# 2,3-Dihydroxybutyric acid

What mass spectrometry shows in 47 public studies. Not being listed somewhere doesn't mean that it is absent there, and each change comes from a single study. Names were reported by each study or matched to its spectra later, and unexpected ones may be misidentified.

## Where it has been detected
blood plasma (Homo sapiens)	10 studies
blood serum (Mus musculus)	6 studies
blood serum (Homo sapiens)	5 studies
feces (Homo sapiens)	4 studies
urine (Homo sapiens)	3 studies
breast milk (Homo sapiens)	2 studies
gastrocnemius muscle (Mus musculus)	2 studies
liver (Mus musculus)	2 studies
brain (Mus musculus)	2 studies
leaf (Amaranthus caudatus)	1 study
leaf (Amaranthus cruentus)	1 study
leaf (Amaranthus hypochondriacus)	1 study
taproot (Beta vulgaris)	1 study
colostrum (Homo sapiens)	1 study
Ramos cells (Homo sapiens)	1 study
skin (Homo sapiens)	1 study
patient-derived xenograft tumor (Homo sapiens with Mus musculus)	1 study
breast tumor (Homo sapiens)	1 study
meconium (Homo sapiens)	1 study
glioblastoma xenograft (Homo sapiens with Mus musculus)	1 study
pancreas (Homo sapiens)	1 study
Panc 10.05 cells (Homo sapiens)	1 study
ISE6 cells (Ixodes scapularis)	1 study
ISE6 cells (Ixodes scapularis with Anaplasma phagocytophilum)	1 study
ISE6 cells (Ixodes scapularis with Borrelia burgdorferi)	1 study
ISE6 cells (Ixodes scapularis with Rickettsia buchneri)	1 study
cecal contents (Mus musculus)	1 study
blood plasma (Mus musculus)	1 study
epididymal white adipose tissue (Mus musculus)	1 study
skeletal muscle (Mus musculus)	1 study
visceral white adipose tissue (Mus musculus)	1 study
prostate (Mus musculus)	1 study
placenta (Mus musculus)	1 study
fetal serum (Mus musculus)	1 study
quadriceps muscle (Mus musculus)	1 study
striatum (Mus musculus)	1 study
feces (Mus musculus)	1 study
grain (Oryza sativa)	1 study
cecal content (Rattus norvegicus)	1 study
blood serum (Rattus norvegicus)	1 study
kidney (Rattus norvegicus)	1 study
blood serum (Sus scrofa)	1 study
heart (Sus scrofa)	1 study
leaf (Vitis vinifera)	1 study
supragingival dental plaque (microbial community with Homo sapiens)	1 study

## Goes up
taproots of greenhouse-grown sugarbeet (Beta vulgaris) plants | 120 d storage at 12 °C vs at harvest | 7.4x (n=6)
taproots of greenhouse-grown sugarbeet (Beta vulgaris) plants | storage at 12 °C vs 5 °C, both for 120 d | 4.9x (n=6)

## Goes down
feces of female C57BL/6J mice | antibiotic treatment vs untreated | 1.9x (n=8)
leaves of field-grown Vitis vinifera 'Malvasia Fina' vines | esca scorched leaves vs healthy vines | 1.8x (n=6)
skin biopsies from the lower leg of older human adults | acute wound edge day 7 vs unwounded skin | 1.6x (n=13)